**Kynurenine (entries 1 to 175 of 350)**

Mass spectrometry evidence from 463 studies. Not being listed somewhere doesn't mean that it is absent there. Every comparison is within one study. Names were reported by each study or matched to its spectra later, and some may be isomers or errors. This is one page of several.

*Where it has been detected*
  blood serum (Homo sapiens); 48 studies
  blood plasma (Homo sapiens); 44 studies
  blood serum (Mus musculus); 40 studies
  liver (Mus musculus); 21 studies
  feces (Mus musculus); 17 studies
  blood plasma (Mus musculus); 14 studies
  urine (Homo sapiens); 13 studies
  blood serum (Rattus norvegicus); 12 studies
  feces (Homo sapiens); 11 studies
  blood (Homo sapiens); 8 studies
  brain (Mus musculus); 6 studies
  cecal contents (Mus musculus); 6 studies
  blood plasma (Bos taurus); 4 studies
  blood serum (Bos taurus); 4 studies
  hippocampus (Mus musculus); 4 studies
  blood plasma (Rattus norvegicus); 4 studies
  cecal contents (Gallus gallus); 3 studies
  breast milk (Homo sapiens); 3 studies
  red blood cells (Homo sapiens); 3 studies
  colon contents (Mus musculus); 3 studies
  colon (Mus musculus); 3 studies
  bone marrow-derived macrophages (Mus musculus); 3 studies
  blood serum (Ovis aries); 3 studies
  cultured cells (Saccharomyces cerevisiae); 3 studies
  blood serum (Sus scrofa); 3 studies
  feces (Bos taurus); 2 studies
  rectal contents (Bos taurus); 2 studies
  rumen fluid (Bos taurus); 2 studies
  blood serum (Capra hircus); 2 studies
  head (Drosophila melanogaster); 2 studies
  liver (Eleutheronema tetradactylum); 2 studies
  HepG2 cells (Homo sapiens); 2 studies
  colon (Homo sapiens); 2 studies
  cerebrospinal fluid (Homo sapiens); 2 studies
  cultured cells (Komagataella phaffii); 2 studies
  blood plasma (Macaca mulatta with Plasmodium knowlesi); 2 studies
  placenta (Mus musculus); 2 studies
  heart (Mus musculus); 2 studies
  hepatocellular carcinoma (Mus musculus); 2 studies
  intestinal contents (Mus musculus); 2 studies
  gastrocnemius muscle (Mus musculus); 2 studies
  quadriceps muscle (Mus musculus); 2 studies
  liver (Oncorhynchus mykiss); 2 studies
  longissimus dorsi muscle (Ovis aries); 2 studies
  cecal contents (Rattus norvegicus); 2 studies
  liver (Rattus norvegicus); 2 studies
  feces (Rattus norvegicus); 2 studies
  blood plasma (Sus scrofa); 2 studies
  intestinal contents (Acrossocheilus fasciatus); 1 study
  salivary gland (Aedes aegypti); 1 study
  cultured cells (Alexandrium pacificum); 1 study
  leaf (Amaranthus caudatus); 1 study
  seed (Amaranthus caudatus); 1 study
  leaf (Amaranthus cruentus); 1 study
  seed (Amaranthus cruentus); 1 study
  leaf (Amaranthus hypochondriacus); 1 study
  seed (Amaranthus hypochondriacus); 1 study
  skin (Anas platyrhynchos); 1 study
  whole body (Anopheles coluzzii with Plasmodium falciparum); 1 study
  abdomen (Apis mellifera); 1 study
  hindgut (Apis mellifera); 1 study
  hemolymph (Apis mellifera); 1 study
  coelomic fluid (Azumapecten farreri); 1 study
  taproot (Beta vulgaris); 1 study
  hemolymph (Bombus terrestris); 1 study
  brain (Bombus terrestris); 1 study
  midgut (Bombyx mori); 1 study
  whole organism (Bombyx mori); 1 study
  whole larva (Bombyx mori); 1 study
  lung (Bos grunniens); 1 study
  liver (Bos grunniens); 1 study
  blood serum (Bos grunniens); 1 study
  jejunum (Bos grunniens); 1 study
  jejunum (Bos grunniens with Escherichia coli); 1 study
  jejunum (Bos grunniens with Escherichia coli with Pediococcus pentosaceus); 1 study
  liver (Bos taurus); 1 study
  jejunal contents (Bos taurus); 1 study
  colostrum (Bos taurus); 1 study
  ovary (Canis lupus familiaris); 1 study
  blood serum (Canis lupus familiaris); 1 study
  blood plasma (Canis lupus familiaris); 1 study
  blood plasma (Capra hircus); 1 study
  rectal contents (Capra hircus); 1 study
  ovary (Capra hircus); 1 study
  uterus (Capra hircus); 1 study
  feces (Cervus elaphus); 1 study
  antler tip mesenchyme (Cervus nippon); 1 study
  cultured cells (Chaetoceros affinis); 1 study
  oocytes (Crassostrea gigas); 1 study
  mycelium (Cytospora chrysosperma); 1 study
  intestine (Danio rerio); 1 study
  carcass (Drosophila melanogaster); 1 study
  whole body (Drosophila melanogaster); 1 study
  blood serum (Felis catus); 1 study
  feces (Felis catus); 1 study
  blood plasma (Gallus gallus); 1 study
  blood plasma (Gallus gallus with Mycoplasma synoviae); 1 study
  cecum (Gallus gallus); 1 study
  cultured cells (Gephyrocapsa oceanica); 1 study
  mycelium (Glomerella cingulata); 1 study
  cultured cells (Hannaella zeae); 1 study
  HEK293 cells (Homo sapiens); 1 study
  liver (Homo sapiens); 1 study
  HONE-1 cells (Homo sapiens); 1 study
  T47D cells (Homo sapiens); 1 study
  colorectal tumor (Homo sapiens); 1 study
  carotid atherosclerotic plaque (Homo sapiens); 1 study
  bronchoalveolar lavage fluid (Homo sapiens with Mycoplasma pneumoniae); 1 study
  vagina (Homo sapiens); 1 study
  HCT116 cells (Homo sapiens); 1 study
  H1792 cells (Homo sapiens); 1 study
  colostrum (Homo sapiens); 1 study
  U2OS cells (Homo sapiens); 1 study
  dried blood spot (Homo sapiens); 1 study
  stomach (Homo sapiens); 1 study
  diabetic foot ulcer (Homo sapiens with Staphylococcus aureus); 1 study
  THLE-2 cells (Homo sapiens); 1 study
  saliva (Homo sapiens); 1 study
  left atrial appendage (Homo sapiens); 1 study
  monocytes (Homo sapiens); 1 study
  CD14+ monocytes (Homo sapiens); 1 study
  skin fibroblasts (Homo sapiens); 1 study
  platelets (Homo sapiens); 1 study
  glioma cells (Homo sapiens); 1 study
  pluripotent stem cells (Homo sapiens); 1 study
  kidney (Homo sapiens); 1 study
  vitreous humor (Homo sapiens); 1 study
  biliary organoids (Homo sapiens); 1 study
  podocytes (Homo sapiens); 1 study
  gastric cancer cell lines (Homo sapiens); 1 study
  corneal epithelial cells (Homo sapiens); 1 study
  corneal epithelial cells (Homo sapiens with Panax notoginseng); 1 study
  AGS cells (Homo sapiens); 1 study
  bronchial epithelial lining fluid (Homo sapiens); 1 study
  Ramos cells (Homo sapiens); 1 study
  PC-3M cells (Homo sapiens); 1 study
  sweat (Homo sapiens); 1 study
  skin (Homo sapiens); 1 study
  patient-derived xenograft tumor (Homo sapiens with Mus musculus); 1 study
  breast tumor (Homo sapiens); 1 study
  meconium (Homo sapiens); 1 study
  sputum (Homo sapiens); 1 study
  leukocytes (Homo sapiens); 1 study
  HepaRG cells (Homo sapiens); 1 study
  cerebrospinal fluid (Homo sapiens with Trypanosoma brucei); 1 study
  blood plasma (Homo sapiens with Trypanosoma brucei); 1 study
  MIA PaCa-2 cells (Homo sapiens); 1 study
  uterine fluid (Homo sapiens); 1 study
  SCC13 cells (Homo sapiens); 1 study
  MCF-7 cells (Homo sapiens); 1 study
  MDA-MB-231 cells (Homo sapiens); 1 study
  NCI-H295R cells (Homo sapiens); 1 study
  activated T cells (Homo sapiens); 1 study
  pancreatic islets (Homo sapiens); 1 study
  H9 embryonic stem cells (Homo sapiens); 1 study
  ascending aorta (Homo sapiens); 1 study
  colorectum (Homo sapiens); 1 study
  OVCAR-8 cells (Homo sapiens); 1 study
  786-O cells (Homo sapiens); 1 study
  follicular fluid (Homo sapiens); 1 study
  THP-1 cells (Homo sapiens); 1 study
  pancreas (Homo sapiens); 1 study
  Panc 10.05 cells (Homo sapiens); 1 study
  synovial fluid (Homo sapiens); 1 study
  ISE6 cells (Ixodes scapularis); 1 study
  ISE6 cells (Ixodes scapularis with Anaplasma phagocytophilum); 1 study
  ISE6 cells (Ixodes scapularis with Borrelia burgdorferi); 1 study
  ISE6 cells (Ixodes scapularis with Rickettsia buchneri); 1 study
  forewing (Lycorma delicatula); 1 study
  anterior insular cortex (Macaca fascicularis); 1 study
  parietal cortex (Macaca fascicularis); 1 study
  primary visual cortex (Macaca fascicularis); 1 study
  colon (Macaca fascicularis); 1 study
  blood plasma (Macaca fascicularis with Plasmodium knowlesi); 1 study
  bone marrow plasma (Macaca fascicularis with Plasmodium knowlesi); 1 study